## Amino acid metabolites in IL-33-stimulated mouse eosinophils with or without a cathepsin L inhibitor

Cultured mouse eosinophils were stimulated with interleukin-33, an alarmin that activates them through the ST2 receptor, either alone or together with SID 26681509, a selective inhibitor of the lysosomal protease cathepsin L. The study proposes that cathepsin L promotes eosinophil activation by raising the expression and activity of arginase 1, shifting arginine metabolism toward ornithine. A targeted panel of amino acids and related metabolites was measured in the washed cells.

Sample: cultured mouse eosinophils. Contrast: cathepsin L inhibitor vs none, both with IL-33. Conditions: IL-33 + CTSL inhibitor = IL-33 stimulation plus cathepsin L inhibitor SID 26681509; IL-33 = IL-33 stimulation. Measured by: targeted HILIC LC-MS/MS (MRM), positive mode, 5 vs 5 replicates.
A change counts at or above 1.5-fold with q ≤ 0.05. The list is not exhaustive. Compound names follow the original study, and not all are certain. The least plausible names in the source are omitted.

Of 30 compounds tested, 1 was higher and none lower in “IL-33 + CTSL inhibitor” than in “IL-33”.

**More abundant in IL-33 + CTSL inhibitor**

| Molecule | Factor | Consistent replicates |
| --- | --- | --- |
| Proline | 1.7-fold | 5/5 |

Proline rose with the inhibitor; a similar shift appears when the inhibitor is given without IL-33.